Polar metabolites of the primary visual cortex of the crab-eating macaque

Primary visual cortex (V1) was dissected from adult crab-eating macaques (Macaca fascicularis). Polar metabolites were extracted with cold methanol–water containing phenylhydrazine, which derivatizes alpha-keto acids. The extracts were profiled by untargeted LC-MS using hydrophilic-interaction and reverse-phase columns. V1 is the first cortical stage of visual processing and has an unusually dense granular layer.

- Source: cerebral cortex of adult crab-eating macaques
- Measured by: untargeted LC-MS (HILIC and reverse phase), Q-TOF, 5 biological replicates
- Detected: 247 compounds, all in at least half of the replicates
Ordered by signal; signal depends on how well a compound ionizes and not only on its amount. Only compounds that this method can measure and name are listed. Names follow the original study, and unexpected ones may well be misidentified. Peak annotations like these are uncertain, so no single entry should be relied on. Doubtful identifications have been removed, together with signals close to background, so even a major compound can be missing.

rank	name	seen in
1	myo-Inositol	5/5
2	N-Acetylaspartic acid	5/5
3	Lactic acid	5/5
4	Sorbitol	5/5
5	Ascorbic acid	5/5
6	Docosahexaenoic acid	5/5
7	Glutathione	5/5
8	Arginine	5/5
9	Palmitic acid	5/5
10	ADP	5/5
11	Glutathione disulfide	5/5
12	GABA	5/5
13	Glucose 6-phosphate	5/5
14	Phenylalanine	5/5
15	Stearic acid	5/5
16	Glutamic acid	5/5
17	GDP	5/5
18	Pyruvic acid	5/5
19	Glycerol 3-phosphate	5/5
20	Fructose 6-phosphate	5/5
21	GDP-mannose	5/5
22	Inosine	5/5
23	N-Acetylglutamic acid	5/5
24	Citric acid	5/5
25	Tyrosine	5/5
26	Linoleic acid	5/5
27	Glycerophosphoethanolamine	5/5
28	IMP	5/5
29	Uracil	5/5
30	LPC 16:0	5/5
31	Glycerophosphoinositol	5/5
32	Threonine	5/5
33	Cysteine-glutathione disulfide	5/5
34	Palmitoleic acid	5/5
35	Glycine	5/5
36	Mannose 6-phosphate	5/5
37	ADP-ribose	5/5
38	Carnitine	5/5
39	Arachidonic acid	5/5
40	CAR 2:0	5/5
41	Fructose 1,6-bisphosphate	5/5
42	Proline	5/5
43	LPE 22:6	5/5
44	GMP	5/5
45	Leucine	5/5
46	Adenylosuccinic acid	5/5
47	Oleic acid	5/5
48	Phosphoethanolamine	5/5
49	11-Eicosenoic acid	5/5
50	ATP	5/5
51	CAR 4:0	5/5
52	GDP-fucose	5/5
53	Creatinine	5/5
54	Betaine	5/5
55	Guanine	5/5
56	LPC 22:6	5/5
57	3-Phosphoglyceric acid	5/5
58	Pseudouridine	5/5
59	GTP	5/5
60	LPC 18:2	5/5
61	Ribose 5-phosphate	5/5
62	Phosphocholine	5/5
63	5-Methylcytidine	5/5
64	Tryptophan	5/5
65	Glucosamine 6-phosphate	5/5
66	Isoleucine	5/5
67	Hexose phosphate	5/5
68	LPC 20:4	5/5
69	CAR 5:0	5/5
70	Glutamine	5/5
71	Histidine	5/5
72	Myristic acid	5/5
73	UMP	5/5
74	Heptadecanoic acid	5/5
75	3-Hydroxyisovalerylcarnitine	5/5
76	Pyroglutamic acid	5/5
77	Malic acid	5/5
78	Dimethylglycine	5/5
79	LPE 20:4	5/5
80	Lysine	5/5
81	4-Guanidinobutanoic acid	5/5
82	N-Acetylalanine	5/5
83	Alanine	5/5
84	Succinic acid	5/5
85	LPE 22:4	5/5
86	N-Acetylhistidine	5/5
87	FA 20:3	5/5
88	Valine	5/5
89	Choline	5/5
90	AMP	5/5
91	UDP-glucose	5/5
92	2-Oxoglutaric acid	5/5
93	Glyceric acid	5/5
94	Methionine	5/5
95	Glycerophosphocholine	5/5
96	FAD	5/5
97	Adrenic acid	5/5
98	Dimethylarginine	5/5
99	Sedoheptulose 7-phosphate	5/5
100	Pantothenic acid	5/5
101	LPC 16:1	5/5
102	Creatine	5/5
103	dTMP	5/5
104	Asn-Phe	5/5
105	CAR 18:1	5/5
106	Asp-Glu	5/5
107	LPC 14:0	5/5
108	Sarcosine	5/5
109	Guanosine	5/5
110	UDP	5/5
111	N-Acetylserine	5/5
112	LPE P-16:0	5/5
113	CAR 16:0	5/5
114	Glucose	5/5
115	FA 22:5	5/5
116	Deoxyuridine	5/5
117	1-Methylhistidine	5/5
118	Uridine	5/5
119	Fumaric acid	5/5
120	CAR 14:1	5/5
121	Ophthalmic acid	5/5
122	5'-Methylthioadenosine	5/5
123	LPC O-16:0	5/5
124	LPC 20:3	5/5
125	Xanthosine	5/5
126	4-Hydroxyproline	5/5
127	Thiamine pyrophosphate	5/5
128	N-Acetylarginine	5/5
129	Glutarylcarnitine (tentative)	5/5
130	FA 20:2	5/5
131	Hypoxanthine	5/5
132	LPC 18:1	5/5
133	Pipecolic acid	5/5
134	FMN	5/5
135	LPE 16:0	5/5
136	NADP+	5/5
137	Taurine	5/5
138	CAR 18:0	5/5
139	Spermine	5/5
140	CAR 16:1	5/5
141	Hexose	5/5
142	1-Methyladenosine	5/5
143	Nicotinamide	5/5
144	1-Methylnicotinamide	5/5
145	CAR 8:0	5/5
146	Serine	5/5
147	Uric acid	5/5
148	S-Adenosylmethionine	5/5
149	N1-Methyl-2-pyridone-5-carboxamide	5/5
150	3-Hydroxyisovaleric acid	5/5
151	Dihydroxyacetone phosphate	5/5
152	Xanthine	5/5
153	Asp-Thr	5/5
154	Acetylcholine	5/5
155	Coenzyme A	5/5
156	LPE 18:2	5/5
157	CAR 4:0;OH	5/5
158	LPE 16:1	5/5
159	3-Hydroxybutyric acid	5/5
160	Allantoin	5/5
161	CAR 10:0	5/5
162	NAD+	5/5
163	Ketoleucine	5/5
164	Asp-Phe	5/5
165	N-Acetylaspartylglutamic acid	5/5
166	Urea	5/5
167	Thiamine	5/5
168	Arachidic acid	5/5
169	Ala-Ala	5/5
170	LPE 18:1	5/5
171	Acetylglycine	5/5
172	1-Methylguanosine	5/5
173	Aspartic acid	5/5
174	CAR 20:4	5/5
175	CAR 6:0	5/5
176	Isobutyrylglycine	5/5
177	Ala-Gln	5/5
178	Butyrylglycine	5/5
179	Spermidine	5/5
180	Ala-Pro	5/5
181	CAR 5:1	5/5
182	Asn-Leu	5/5
183	2-Hydroxy-3-methylbutyric acid	5/5
184	Guanidoacetic acid	5/5
185	Adenosine	5/5
186	LPC 22:4	5/5
187	Histamine	5/5
188	Cystathionine	5/5
189	Putrescine	5/5
190	LPC 22:5	5/5
191	gamma-Glu-Ala	5/5
192	LPS 18:1	5/5
193	Asn-Ile	5/5
194	Cytosine	5/5
195	Kynurenine	5/5
196	CAR 18:2	5/5
197	CAR 10:1	5/5
198	Riboflavin	5/5
199	3-Hydroxyisobutyric acid	5/5
200	Serotonin	5/5
201	N-Acetylglucosamine 6-phosphate	5/5
202	N-Acetylasparagine	5/5
203	Dihomo-gamma-linolenic acid or Eicosatetraenoic acid	5/5
204	1-Methylinosine	5/5
205	Thymidine	5/5
206	MG 20:4	5/5
207	Citrulline	5/5
208	Deoxycarnitine	5/5
209	3-Methylhistamine	5/5
210	CAR 3:0	5/5
211	N1-Acetylspermidine	5/5
212	LPC P-16:0	5/5
213	2-Hydroxybutyric acid	5/5
214	Methionine sulfoxide	5/5
215	6-Phosphogluconic acid	5/5
216	5-Hydroxyindoleacetic acid	5/5
217	Homovanillic acid	5/5
218	Ala-Asp	5/5
219	NADH	5/5
220	N-Acetylglutamine	5/5
221	S-Adenosylhomocysteine	5/5
222	S1P	5/5
223	LPE 22:5	5/5
224	CAR 14:2	5/5
225	Cysteine	5/5
226	Biliverdin	5/5
227	UDP-N-acetylglucosamine	5/5
228	CAR 14:0	5/5
229	Adenine	5/5
230	Cytidine	5/5
231	N-Acetylglucosamine	5/5
232	4-Pyridoxic acid	5/5
233	CAR 3:0;DC	5/5
234	Glyceraldehyde 3-phosphate	5/5
235	CAR 12:0	5/5
236	3-Methoxytyramine	5/5
237	Deoxyinosine	5/5
238	Glu-Ala	5/5
239	CDP-ethanolamine	5/5
240	Glutarylcarnitine	5/5
241	N6,N6,N6-Trimethyllysine	5/5
242	Asparagine	5/5
243	Ornithine	5/5
244	2-Oxobutanoic acid	5/5
245	Hypotaurine	5/5
246	N-Acetylputrescine	5/5
247	Cystine	4/5

As in other cortex, myo-inositol and N-acetylaspartic acid dominate the signal. Lactic acid, sorbitol, ascorbic acid, docosahexaenoic acid and glutathione come next, alongside the neurotransmitters GABA and glutamate.